PE 37:6

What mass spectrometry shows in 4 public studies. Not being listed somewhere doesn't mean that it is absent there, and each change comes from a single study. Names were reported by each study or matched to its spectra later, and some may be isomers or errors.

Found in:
young adult (Caenorhabditis elegans) | 1 study
heart (Mus musculus) | 1 study
liver (Mus musculus) | 1 study
ovary (Mytilus edulis) | 1 study
testis (Mytilus edulis) | 1 study

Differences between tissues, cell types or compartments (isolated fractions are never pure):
Mytilus edulis; ovary vs testis: 8.4× lower (n=43)